GM3 18:1;O2/24:1

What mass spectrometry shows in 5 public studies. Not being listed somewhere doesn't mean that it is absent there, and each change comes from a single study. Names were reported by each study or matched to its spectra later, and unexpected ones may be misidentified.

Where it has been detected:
blood plasma (Homo sapiens): 2 studies
Jurkat cells (Homo sapiens): 1 study
MOLT-4 cells (Homo sapiens): 1 study
blood serum (Homo sapiens): 1 study
C2C12 cells (Mus musculus): 1 study